## Intracellular metabolites of old versus young Coscinodiscus radiatus cells

Coscinodiscus radiatus cells from aged cultures (over 30 days, dark brown pigmentation) were compared with cells from young cultures (under 20 days, light yellow pigmentation). Both were largely freed of bacteria and kept for three days in the same amino-acid-supplemented f/2+Si medium. Aged diatoms that receive fresh nutrients can rejuvenate, and this is accompanied by the shedding of extracellular vesicles. Intracellular metabolites were profiled by LC-MS.

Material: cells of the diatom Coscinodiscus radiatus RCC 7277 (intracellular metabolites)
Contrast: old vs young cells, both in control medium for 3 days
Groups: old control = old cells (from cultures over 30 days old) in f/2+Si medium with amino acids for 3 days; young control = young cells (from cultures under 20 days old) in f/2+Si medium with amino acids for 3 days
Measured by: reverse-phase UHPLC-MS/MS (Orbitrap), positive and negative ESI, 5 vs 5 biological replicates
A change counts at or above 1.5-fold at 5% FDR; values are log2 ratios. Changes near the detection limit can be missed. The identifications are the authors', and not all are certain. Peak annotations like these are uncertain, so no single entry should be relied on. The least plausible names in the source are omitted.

Of 22 compounds compared, 8 were higher and 2 lower in “old control” than in “young control”.

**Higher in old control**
CAR 4:0: +5.1, 5/5 agree, q=4e-10
Spermidine: +2.1, 5/5 agree, q=0.004
Adenine: +1.7, 5/5 agree, q=0.0002
Methionine: +1.2, 5/5 agree, q=0.0009
EPA: +1.1, 5/5 agree, q=0.007
Phenylalanine: +0.9, 5/5 agree, q=0.0009
S-Adenosylhomocysteine: +0.8, 5/5 agree, q=0.002
Glutamic acid: +0.6, 5/5 agree, q=0.03

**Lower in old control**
2,3-Dihydroxypropane-1-sulfonic acid: -1.5, 5/5 agree, q=0.0006
Methionine sulfoxide: -0.6, 5/5 agree, q=0.03

Butyrylcarnitine rises most strongly, and spermidine, adenine and methionine are also higher in old cells, alongside a smaller rise in S-adenosylhomocysteine. Methionine sulfoxide and the sulfonate 2,3-dihydroxypropane-1-sulfonate are lower. Old and young cells differ in their whole culture history, not only in age.